Populoside

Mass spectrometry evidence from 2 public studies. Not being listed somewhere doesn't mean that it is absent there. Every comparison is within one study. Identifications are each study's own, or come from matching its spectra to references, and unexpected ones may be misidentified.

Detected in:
• in vitro shoots (Populus nigra)	1 study
• phloem (Populus tremula)	1 study
• expanding xylem (Populus tremula)	1 study

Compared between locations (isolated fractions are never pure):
• Populus tremula | phloem vs cambium | 51-fold higher (n=5)